## Metabolites identified in Thoroughbred racehorse plasma by positive- and negative-mode LC-MS

Trained Thoroughbred flat racehorses had jugular blood sampled at rest and again 30 minutes after a routine conditioning session, which was either a fast gallop or a slower canter. Heparinised plasma was extracted and analysed by reverse-phase liquid chromatography with high-resolution mass spectrometry in both positive and negative ionisation modes. Identifications rely on matching mass and retention time to an in-house library of authentic standards.

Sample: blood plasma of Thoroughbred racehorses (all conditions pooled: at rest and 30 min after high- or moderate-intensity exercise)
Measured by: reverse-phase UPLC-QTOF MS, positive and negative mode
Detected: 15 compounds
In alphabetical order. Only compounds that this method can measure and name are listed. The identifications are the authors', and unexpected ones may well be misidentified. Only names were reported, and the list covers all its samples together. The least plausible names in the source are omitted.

1-Methyladenosine; 2-Oxoglutaric acid; 4-Pyridoxic acid; CAR 16:0; CAR 2:0; CAR 6:0; Carnosine; Deoxyuridine; DOPA; Glyceric acid; Hydroxyphenyllactic acid; N-Acetylserine; Ophthalmic acid; Pantothenic acid; Uric acid.

Acylcarnitines of short, medium and long chain length (CAR 2:0, 6:0 and 16:0) appear alongside each other; these carry fatty acids into mitochondria for oxidation. Other identified compounds include the muscle dipeptide carnosine, the Krebs cycle intermediate 2-oxoglutaric acid, uric acid, pantothenic acid (vitamin B5) and ophthalmic acid, which is a glutathione analogue. Resting and post-exercise samples are combined here.